Metabolites of Manchurian walnut fruit exocarp at 70 versus 30 days after pollination

Exocarp (green husk) of Manchurian walnut (Juglans mandshurica) fruit was compared between 30 days after pollination and 70 days, after the kernel has hardened. This tissue accumulates juglone, a naphthoquinone derived from the shikimate and phylloquinone pathways, together with tannins and flavonoids. Metabolites were measured with a widely targeted LC-MS/MS panel in multiple reaction monitoring mode.

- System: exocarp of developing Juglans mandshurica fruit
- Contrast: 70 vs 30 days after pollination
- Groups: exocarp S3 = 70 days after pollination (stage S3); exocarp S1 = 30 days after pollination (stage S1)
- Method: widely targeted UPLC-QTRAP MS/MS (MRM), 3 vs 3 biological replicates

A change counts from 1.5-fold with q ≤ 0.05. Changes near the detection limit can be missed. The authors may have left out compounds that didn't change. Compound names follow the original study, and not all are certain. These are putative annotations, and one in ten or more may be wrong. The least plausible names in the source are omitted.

Of 57 compounds tested, 21 were higher and 6 lower in “exocarp S3” than in “exocarp S1”.

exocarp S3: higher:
Procyanidin B1: 36-fold, q=0.0008; Procyanidin B2: 17-fold, q=0.0002; 4,5,8-Trihydroxy-alpha-tetralone 5-O-[6'-O-(4''-acetoxybenzoyl)]glucoside: 17-fold, q=7e-05; 4-Hydroxybenzoic acid: 12-fold, q=7e-05; 3,4-Dihydroxybenzaldehyde: 11-fold, q=7e-05; Vanillic acid: 7.2-fold, q=7e-05; 1,4,8-Trihydroxynaphthalene 1-O-[6'-O-(4''-propionyloxybenzoyl)]glucoside: 6.4-fold, q=0.0008; Juglanoside J: 5-fold, q=0.0001; Ellagic acid: 4.6-fold, q=0.007; Naringenin: 4.3-fold, q=0.03; Digalloylglucose: 4.2-fold, q=0.0002; 1-O-Galloyl-4,6-HHDP-glucose: 4.1-fold, q=0.009; 4-Hydroxybenzaldehyde: 3.9-fold, q=0.001; 4,6-HHDP-glucose: 3.1-fold, q=0.02; Epicatechin: 3.1-fold, q=0.02; Galloyl-ellagyl-glucose: 3.1-fold, q=0.02; 4,5-Dihydroxy-1-tetralone: 2.9-fold, q=0.009; Syringic acid: 2.5-fold, q=0.006; 4-Hydroxycinnamic acid: 2.2-fold, q=0.01; Trigonelline: 1.8-fold, q=0.009; 1,2,3,6-Tetragalloylglucose: 1.6-fold, q=0.05.

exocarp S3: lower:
Digalloyl-HHDP-glucose: 3.7-fold, q=0.009; Tellimagrandin I: 3.2-fold, q=0.02; Avicularin: 2.6-fold, q=0.009; Brevifolincarboxylic acid: 2.1-fold, q=0.02; Catechin: 1.9-fold, q=0.04; Quercitrin: 1.8-fold, q=0.02.

Procyanidins B1 and B2 show large increases. Several tetralone and trihydroxynaphthalene glycosides related to juglone also rise. Ellagitannin-related compounds move in both directions: HHDP-glucose and galloyl-HHDP-glucose are higher, while tellimagrandin I and digalloyl-HHDP-glucose are lower.